**TG 60:5**

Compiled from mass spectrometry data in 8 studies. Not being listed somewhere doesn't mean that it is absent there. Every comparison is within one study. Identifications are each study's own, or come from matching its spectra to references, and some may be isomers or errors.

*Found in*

seed (Chenopodium album) | 1 study
seed (Chenopodium formosanum) | 1 study
seed (Chenopodium quinoa) | 1 study
kidney marrow (Danio rerio) | 1 study
breast milk (Homo sapiens) | 1 study
esophageal squamous cell carcinoma cells (Homo sapiens) | 1 study
monocyte-derived macrophages (Homo sapiens with Mycobacterium tuberculosis) | 1 study
ovary (Mytilus edulis) | 1 study
testis (Mytilus edulis) | 1 study
leaf (Solanum lycopersicum) | 1 study
fruit pericarp (Solanum lycopersicum) | 1 study
ocean water column (microbial community) | 1 study